2'-GMP

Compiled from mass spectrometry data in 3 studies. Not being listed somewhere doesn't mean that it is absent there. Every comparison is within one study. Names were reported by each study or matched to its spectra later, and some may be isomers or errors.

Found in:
• bronchial epithelial lining fluid (Homo sapiens) | 1 study
• seed (Medicago truncatula) | 1 study
• liver (Mus musculus) | 1 study